== Metabolites detected in human serum by positive-mode untargeted LC-MS (post-cholecystectomy and control adults) ==

Serum came from adults aged 18 to 65 who had undergone cholecystectomy and from controls with no gallbladder removal or biliary disease. The study links gallbladder removal to altered bile acid circulation and to reduced fatty acid oxidation in the liver. In that process, acylcarnitines carry fatty acids into mitochondria. Metabolites were extracted with cold methanol and profiled by reverse-phase LC-MS in positive ion mode, and the names are reported for all samples together, without amounts.

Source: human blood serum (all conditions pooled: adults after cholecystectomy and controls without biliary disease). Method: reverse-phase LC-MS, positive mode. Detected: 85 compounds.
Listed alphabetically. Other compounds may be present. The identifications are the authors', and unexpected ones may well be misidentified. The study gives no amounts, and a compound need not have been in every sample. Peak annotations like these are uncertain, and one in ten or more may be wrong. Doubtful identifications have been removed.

* 1-Methyl-4-imidazoleacetic acid
* 1-Methyladenosine
* 1-Methylnicotinamide
* 2-Aminobutyric acid
* 3-Methylhistidine
* 4-Pyridoxic acid
* 5'-Methylthioadenosine
* Acetaminophen
* Adenine
* ADMA
* Arginine
* Betaine
* Bilirubin
* Biliverdin
* Caffeine
* CAR 2:0
* CAR 3:0
* CAR 4:0
* CAR 4:0;OH
* CAR 5:0;OH
* CAR 6:0
* CAR 8:0
* Carnitine
* Choline
* Cortisol
* Creatine
* Creatinine
* Cystine
* Deoxycarnitine
* Epiandrosterone sulfate
* Glutamine
* Gly-Pro
* Glycerophosphocholine
* His-Leu
* Histidine
* Isoleucine
* Isovalerylcarnitine
* Kynurenic acid
* Kynurenine
* Leu-Ala
* LPC 14:0
* LPC 16:0
* LPC 17:0
* LPC 18:0
* LPC 18:1
* LPC 18:2
* LPC O-18:1
* LPE 16:0
* Lysine
* Methionine
* MG 16:0
* MG 18:0
* MG 18:1
* MG 18:2
* N-Acetylarginine
* N-Acetylglutamine
* N-Acetylvaline
* N-Methylhistidine
* N1-Methyl-2-pyridone-5-carboxamide
* N6,N6,N6-Trimethyllysine
* N6-Methyllysine
* Nicotinamide
* Ornithine
* PC 14:0_18:1
* PC 16:0_18:2
* PC 16:0_22:6
* PC 18:0_22:6
* PC 18:1_18:1
* PC 36:5
* PC O-16:0/20:3
* PC O-16:0/20:4
* PC O-18:1_20:4
* PE O-18:1_22:6
* Phenylalanine
* Pipecolic acid
* Pro-Hyp
* Proline
* SM 34:1;O2
* Stachydrine
* Theophylline
* trans-3'-Hydroxycotinine
* Trigonelline
* Trimethylamine N-oxide
* Tryptophan
* Tyrosine

Carnitine, its precursor deoxycarnitine and a series of short- and medium-chain acylcarnitines (C2 to C8, plus hydroxylated forms) were detected. Acylcarnitines are the fatty acid oxidation intermediates the study found reduced in the livers of mice after gallbladder removal, though several short-chain forms here also arise from amino acid breakdown. Lysophosphatidylcholines, phosphatidylcholines including ether-linked species, and sphingomyelin make up much of the lipid portion, while caffeine, theophylline, a cotinine metabolite and acetaminophen reflect diet, smoking or medication.